# Small molecules in Lactococcus lactis spent whey after 24 h growth of Acetobacter fabarum

Filter-sterilized whey left after fermentation of cow milk by Lactococcus lactis kefir isolates was inoculated with Acetobacter fabarum isolates from kefir and incubated for 24 h at 30 °C. Acetobacter are acetic acid bacteria that oxidize sugars and alcohols incompletely, releasing products such as gluconate and acetate. Metabolites were measured by flow-injection mass spectrometry in negative mode and annotated by accurate mass only.

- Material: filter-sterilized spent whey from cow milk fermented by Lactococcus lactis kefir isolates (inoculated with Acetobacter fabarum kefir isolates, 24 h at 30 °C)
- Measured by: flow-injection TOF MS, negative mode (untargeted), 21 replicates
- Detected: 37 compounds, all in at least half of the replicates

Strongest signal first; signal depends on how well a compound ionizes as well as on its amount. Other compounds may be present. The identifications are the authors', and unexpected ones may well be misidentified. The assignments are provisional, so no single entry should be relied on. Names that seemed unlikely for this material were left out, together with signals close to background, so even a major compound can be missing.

- Glucose 6-phosphate
- Glucose
- Gluconic acid
- Glycerophosphoethanolamine
- Malic acid
- Orotic acid
- Lactic acid
- 3-Methyl-2-oxobutanoic acid
- Creatinine
- N-Acetylneuraminic acid
- Pantothenic acid
- Succinic acid
- Uric acid
- Glutamic acid
- Acetic acid
- Glycerol 3-phosphate
- Pyruvic acid
- Caprylic acid
- 3-Phosphoglyceric acid
- 2-Isopropylmalic acid
- Phenylalanine
- 3-Hydroxybutyric acid
- Ketoleucine
- Leucine
- Aspartic acid
- Allantoin
- Phosphoenolpyruvic acid
- 2-Oxoglutaric acid
- Ornithine
- Inosine
- Proline
- Tryptophan
- Glutamine
- Lysine
- Riboflavin
- Arginine
- AMP

Gluconic acid ranks third, after glucose 6-phosphate and glucose, in keeping with the membrane-bound glucose oxidation typical of Acetobacter. Two A. fabarum isolates grown on whey from different L. lactis strains are pooled.